PG 32:3

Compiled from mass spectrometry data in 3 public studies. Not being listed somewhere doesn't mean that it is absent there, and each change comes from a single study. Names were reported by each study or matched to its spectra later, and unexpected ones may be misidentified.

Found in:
cultured cells (Chaetoceros tenuissimus)  1 study
leaf (Solanum lycopersicum)  1 study
ocean water column (microbial community)  1 study